## Lipids of human MT-4 HTLV-1-infected T-cell leukemia cells (negative-ion lipidomics)

MT-4 is an HTLV-1-infected human T-cell line that is grouped with adult T-cell leukemia lines here. It was established by transforming cord-blood T cells with the virus rather than directly from a patient's leukemia. Cells were extracted with methyl tert-butyl ether/methanol and analysed by reverse-phase LC-MS in negative-ion mode.

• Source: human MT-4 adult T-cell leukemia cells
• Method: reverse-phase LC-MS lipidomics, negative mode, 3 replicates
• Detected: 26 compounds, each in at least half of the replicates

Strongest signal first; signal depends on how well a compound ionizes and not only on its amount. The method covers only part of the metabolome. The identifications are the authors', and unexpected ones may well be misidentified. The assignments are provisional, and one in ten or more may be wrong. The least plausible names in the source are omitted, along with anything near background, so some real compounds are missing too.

| Rank | Compound |
| --- | --- |
| 1 | PE 18:0_18:1 |
| 2 | PE 18:0_18:2 |
| 3 | Cer 18:0;O2/16:0 |
| 4 | PE 18:1_22:6 |
| 5 | Cer 18:1;O2/24:0 |
| 6 | PE 16:0_18:1 |
| 7 | CL 16:0_18:0_18:1_18:2 |
| 8 | PI 18:1_20:4 |
| 9 | Cer 18:1;O2/22:0 |
| 10 | LPE 18:1 |
| 11 | Cer 18:0;O2/22:0 |
| 12 | CL 16:0_16:0_18:1_18:2 |
| 13 | LPE P-16:0 |
| 14 | FA 22:4 |
| 15 | Cer 18:1;O2/20:0 |
| 16 | UDP-N-acetylglucosamine |
| 17 | PS 18:1_18:1 |
| 18 | Cer 18:1;O2/14:0 |
| 19 | CL 18:0_18:1_18:2_20:4 |
| 20 | LPC 20:4 |
| 21 | LPC O-18:1 |
| 22 | PE P-18:0/22:6 |
| 23 | CL 16:0_16:0_18:2_18:2 |
| 24 | PC O-18:0/22:6 |
| 25 | LPC 22:5 |
| 26 | Cer 18:1;O2/16:0 |

Phosphatidylethanolamines, led by PE 18:0_18:1, give the strongest signals. The dihydroceramide Cer 18:0;O2/16:0 ranks third, ahead of the very long-chain ceramides. Lysophosphatidylethanolamines and cardiolipins are also prominent.